Metabolites in Streptococcus pneumoniae ear isolate 947 (serotype 14) grown on glucose, GC-MS

Streptococcus pneumoniae strain 947, a serotype 14 isolate from the ear, was cultured in chemically defined RPMI medium containing 0.5% glucose and harvested at OD600 0.25. Cells were washed in cold PBS and lysed by freeze–thaw in methanol/water. Polar metabolites were profiled by targeted GC-MS.

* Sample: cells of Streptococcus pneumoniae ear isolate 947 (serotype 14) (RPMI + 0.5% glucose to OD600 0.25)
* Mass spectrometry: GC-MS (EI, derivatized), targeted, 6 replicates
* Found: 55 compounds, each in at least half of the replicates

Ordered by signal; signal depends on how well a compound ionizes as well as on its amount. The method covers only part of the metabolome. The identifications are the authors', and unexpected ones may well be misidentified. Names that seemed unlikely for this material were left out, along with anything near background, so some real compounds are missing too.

Rank	Name	Found in
1	Aspartic acid	6/6
2	Alanine	6/6
3	Lactic acid	6/6
4	Glutamic acid	6/6
5	Leucine	6/6
6	Valine	6/6
7	Glycine	6/6
8	Nicotinamide	6/6
9	Ornithine	6/6
10	3-Phosphoglyceric acid	6/6
11	Isoleucine	6/6
12	Glycerol 3-phosphate	6/6
13	Threonine	6/6
14	Phenylalanine	6/6
15	Uracil	6/6
16	Ribose 5-phosphate	6/6
17	Proline	6/6
18	Succinic acid	6/6
19	Serine	6/6
20	Sedoheptulose 7-phosphate	6/6
21	Myristic acid	6/6
22	Lauric acid	6/6
23	Adenine	6/6
24	Asparagine	6/6
25	Uridine	6/6
26	2-Phosphoglyceric acid	6/6
27	Putrescine	6/6
28	Thymine	6/6
29	Methionine	6/6
30	myo-Inositol	6/6
31	Orotic acid	6/6
32	Phosphoenolpyruvic acid	6/6
33	Adenosine	6/6
34	Hypoxanthine	6/6
35	Maltose	6/6
36	Ethanolamine	6/6
37	Arginine	6/6
38	Fumaric acid	6/6
39	Nicotinic acid	6/6
40	Cysteine	6/6
41	Pyruvic acid	6/6
42	Ribitol	6/6
43	Fructose	6/6
44	Guanine	6/6
45	Ribose	6/6
46	Thymidine	6/6
47	Inosine	5/6
48	2-Oxoglutaric acid	6/6
49	6-Phosphogluconic acid	6/6
50	Dihydroorotic acid	6/6
51	Glutamine	6/6
52	Homoserine	6/6
53	Citric acid	6/6
54	Malic acid	5/6
55	Phosphoethanolamine	6/6

Aspartic acid, alanine, lactic acid and glutamic acid rank highest. Ornithine and nicotinamide also place well up the list. Intermediates of glycolysis and the pentose phosphate pathway, such as 3-phosphoglyceric acid, ribose 5-phosphate and sedoheptulose 7-phosphate, are detected.